PI 18:2_18:3

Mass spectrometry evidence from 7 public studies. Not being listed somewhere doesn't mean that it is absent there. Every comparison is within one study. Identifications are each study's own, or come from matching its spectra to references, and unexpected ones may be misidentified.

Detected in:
cultured cells (Candida albicans) [2 studies]
seed (Arabidopsis thaliana) [1 study]
seed (Camellia weiningensis) [1 study]
mycelium (Fusarium oxysporum) [1 study]
berry (Vitis vinifera) [1 study]

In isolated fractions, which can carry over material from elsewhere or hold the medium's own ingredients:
flight muscle, mitochondria (Drosophila melanogaster) [1 study]